Plasma metabolites in healthy sibling donors and in allogeneic stem cell transplant recipients with or without acute graft-versus-host disease (Homo sapiens)

EDTA plasma was taken from healthy adult siblings before they donated stem cells, and from their HLA-identical recipients after allogeneic hematopoietic stem cell transplantation. Recipients who never developed acute graft-versus-host disease (GvHD), in which donor immune cells attack the recipient's tissues, were sampled about 90 days after transplant. Recipients who did develop it were sampled at symptom onset, before corticosteroid treatment. Metabolites were surveyed by untargeted liquid chromatography–tandem mass spectrometry.

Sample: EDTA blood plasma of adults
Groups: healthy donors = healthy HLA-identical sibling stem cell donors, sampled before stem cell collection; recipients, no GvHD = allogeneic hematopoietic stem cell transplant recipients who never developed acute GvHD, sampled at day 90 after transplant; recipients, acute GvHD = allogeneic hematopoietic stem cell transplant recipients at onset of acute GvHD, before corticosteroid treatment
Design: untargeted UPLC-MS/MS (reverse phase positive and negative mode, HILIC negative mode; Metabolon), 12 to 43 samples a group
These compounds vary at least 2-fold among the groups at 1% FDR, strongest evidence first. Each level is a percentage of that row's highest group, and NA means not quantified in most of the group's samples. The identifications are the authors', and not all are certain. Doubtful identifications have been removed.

name,healthy donors,"recipients, no GvHD","recipients, acute GvHD"
Oxindole,100,27,1
Glycocholic acid,7,35,100
Guanidoacetic acid,2,7,100
4-Vinylguaiacol sulfate,100,59,7
Cetirizine,100,88,14
LPE P-18:1,100,79,20
PC P-16:0/18:1,100,88,30
3-Methylcatechol sulfate,100,91,3
Homocitrulline,100,61,23
Ursodeoxycholic acid sulfate,3,7,100
2-Hydroxypalmitic acid,21,44,100
PE P-18:0/18:1,100,84,33
Cholest-4-en-3-one,100,26,20
Histidine,100,20,17
3-Hydroxyquinine,100,65,3
2-Aminophenol sulfate,29,75,100
Deoxycarnitine,100,32,19
p-Cresol glucuronide,100,40,13
Trimethylamine N-oxide,100,86,7
PE 18:2_18:2,100,86,35
"N6,N6,N6-Trimethyllysine",34,75,100
O-Sulfotyrosine,100,89,13
Dexpanthenol,100,40,24
Methionine sulfoxide,35,65,100
Glutamic acid,38,63,100
4-Guanidinobutanoic acid,100,94,18
PC P-16:0/18:2,100,88,39
3-Methoxycatechol sulfate,99,100,22
Pyroglutamine,19,29,100
N-Acetylserine,47,84,100
Dihydrothymine,100,85,14
Succinic acid,21,23,100
CAR 5:0,83,100,6
Equol glucuronide,100,34,27
PE P-18:0/18:2,100,100,46
Fluoxetine,84,100,16
Glycochenodeoxycholic acid sulfate,21,55,100
"N2,N2-Dimethylguanosine",39,64,100
N-Monomethylarginine,100,28,11
Pregnanediol 3-O-glucuronide,100,34,26
Proline,43,92,100
2-Furoylglycine,47,73,100
Nicotinamide,42,59,100
Guanidinosuccinic acid,100,66,44
Thiamine,100,50,17
Daidzein,39,58,100
LPA 18:2,84,100,34
PC 16:1_18:2,34,53,100
3-Hydroxybutyric acid,100,42,57
Paroxetine,100,58,25
5-Methyluridine,42,73,100
Pristanic acid,100,39,29
Theophylline,100,49,20
7-Methylxanthine,100,71,19
6-Oxopiperidine-2-carboxylic acid,99,100,22
Hydrocinnamic acid,100,59,23
Hexanoylglycine,27,23,100
Isovalerylglycine,100,60,36
FA 22:5,35,36,100
Glycerol 3-phosphate,44,65,100
2-Acetamidophenol sulfate,100,75,30
3-Methylhistidine,33,45,100
Phytanic acid,100,58,41
LPE P-18:0,100,97,43
DG 18:2_18:3,33,47,100
Cys-Gly,100,41,34
Methylguanidine,45,59,100
5-Bromotryptophan,100,91,31
gamma-CEHC glucuronide,100,38,44
Theanine,37,50,100
CAR 6:0,41,49,100
Hypoxanthine,100,88,45
Epiandrosterone sulfate,33,35,100
Tramadol,100,79,46
Citric acid,100,72,34
Arabinose,100,45,42
gamma-Glu-Glu,99,100,38
FA 20:3,37,38,100
Pimelic acid,87,100,48
Galactonic acid,47,79,100
DG 16:1_18:1,48,74,100
Mannose,41,76,100
MG 20:3,41,57,100
Threonine,100,53,44
Adipic acid,100,53,47
LPC 18:0,100,60,47
FA 22:4,46,64,100
Phenylacetylcarnitine,100,84,44
Phenylacetylglycine,97,100,45
DG 30:1,47,100,75
Stearoyl ethanolamide,48,58,100
Methionine,48,63,100
CAR 4:0,100,48,53

Plasmalogen lipids such as LPE P-18:1, PC P-16:0/18:1 and PE P-18:0/18:1 are highest in donors and lowest at GvHD onset. Glycine-conjugated and sulfated bile acids, including glycocholic acid and ursodeoxycholic acid sulfate, peak in recipients with GvHD, while oxindole, a tryptophan-derived indole, falls steeply from donors to these patients. Drugs such as cetirizine, fluoxetine, paroxetine and tramadol reflect what individuals were taking, not disease biology.